Title: 4-Methoxyphenol sulfate

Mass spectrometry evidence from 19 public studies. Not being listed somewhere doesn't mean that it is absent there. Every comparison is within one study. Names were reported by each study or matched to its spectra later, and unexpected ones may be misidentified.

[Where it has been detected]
  blood plasma (Homo sapiens)  10 studies
  blood serum (Homo sapiens)  5 studies
  urine (Homo sapiens)  1 study
  feces (Homo sapiens)  1 study
  blood serum (Mus musculus)  1 study
  blood serum (Rattus norvegicus)  1 study

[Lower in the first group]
  ultra-processed diet vs unprocessed diet (2 weeks each, crossover) [urine (spot and 24-h) of adults in an inpatient feeding trial]: 1.9x (n=20)